# 2-Aminophenol

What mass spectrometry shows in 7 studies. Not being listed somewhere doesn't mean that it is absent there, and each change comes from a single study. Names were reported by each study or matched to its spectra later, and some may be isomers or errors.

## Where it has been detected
- feces (Homo sapiens): 3 studies
- feces (Felis catus): 1 study
- cecal contents (Mus musculus): 1 study
- feces (Mus musculus): 1 study
- cecal content (Rattus norvegicus): 1 study

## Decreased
- antibiotic treatment vs untreated [feces of female C57BL/6J mice]: 12× (n=8)